# Polar metabolites detected in human HepG2 hepatoma cells

HepG2 cells, a human liver cancer line often used to model hepatocyte signalling, were serum-starved. They were then kept for three days at either a low insulin level resembling healthy portal blood or a high level resembling insulin resistance, or were kept at the low level and then briefly exposed to hydrogen peroxide as an oxidative stress. Polar metabolites were extracted in cold methanol and identified by HILIC LC-MS against a library of chemical standards. This page lists the compounds identified across all of these conditions together.

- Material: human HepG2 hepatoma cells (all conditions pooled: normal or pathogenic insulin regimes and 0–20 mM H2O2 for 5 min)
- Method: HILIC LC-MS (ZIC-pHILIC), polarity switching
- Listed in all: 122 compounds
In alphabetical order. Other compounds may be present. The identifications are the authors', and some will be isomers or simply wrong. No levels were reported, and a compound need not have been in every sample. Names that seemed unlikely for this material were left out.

- 2,3-Bisphosphoglyceric acid
- 2-Aminoadipic acid
- 2-Hydroxyglutaric acid
- 2-Oxoadipic acid
- 2-Oxoglutaric acid
- 3-Hydroxybutyric acid
- 3-Phosphoglyceric acid
- 3-Ureidopropionic acid
- 5'-Methylthioadenosine
- 6-Phosphogluconic acid
- Acetoacetic acid
- Acetyl-CoA
- Adenine
- Adenosine
- ADP
- ADP-ribose
- AICAR
- Alanine
- Allantoin
- AMP
- Arginine
- Asparagine
- Aspartic acid
- ATP
- beta-Alanine
- Betaine
- Butyrylcarnitine
- cAMP
- CAR 2:0
- CAR 5:0
- Carbamoylaspartic acid
- Carnitine
- Carnosine
- CDP
- Choline
- Citric acid
- Citrulline
- CMP
- Creatine
- Creatinine
- CTP
- Cystathionine
- Cystine
- Cytidine
- Cytosine
- Dihydrofolic acid
- Dihydroorotic acid
- Dihydroxyacetone phosphate
- dTMP
- dTTP
- dUMP
- Erythrose 4-phosphate
- FAD
- Folic acid
- Fructose 1,6-bisphosphate
- Fumaric acid
- GDP
- Glucose
- Glucose 6-phosphate
- Glutamic acid
- Glutathione
- Glutathione disulfide
- Glyceraldehyde 3-phosphate
- Glycerol 3-phosphate
- Glycerophosphocholine
- Glycine
- Glycineamideribotide
- GMP
- GTP
- Guanidoacetic acid
- Guanine
- Guanosine
- Histidine
- Homocysteine
- Hydroxyproline
- Hypotaurine
- Hypoxanthine
- IMP
- Inosine
- Kynurenic acid
- Kynurenine
- Lactic acid
- Leucine
- Lipoic acid
- Lysine
- Malic acid
- Methionine
- N-Acetylserine
- NAD+
- NADH
- NADP+
- NADPH
- Nicotinamide
- Nicotinic acid
- Ornithine
- Palmitic acid
- Pantothenic acid
- Phenylalanine
- Phosphocreatine
- Phosphoenolpyruvic acid
- Phosphoethanolamine
- Phosphoserine
- Pipecolic acid
- Pyruvic acid
- S-Adenosylhomocysteine
- S-Adenosylmethionine
- Saccharopine
- Sarcosine
- Sedoheptulose 7-phosphate
- Serine
- Succinic acid
- Threonine
- Tryptophan
- Tyrosine
- UDP
- UDP-N-acetylglucosamine
- UMP
- Uridine
- UTP
- Valine
- Xanthine
- Xanthosine

The identifications cover glycolysis and the pentose phosphate pathway, the TCA cycle, nucleotides and their precursors, amino acids, and the urea-cycle intermediates ornithine and citrulline. Redox couples that are relevant to peroxide stress were detected in both forms: reduced and oxidized glutathione, NAD+ and NADH, and NADP+ and NADPH. Because the list pools every treatment, it says nothing about which compounds change with insulin or peroxide.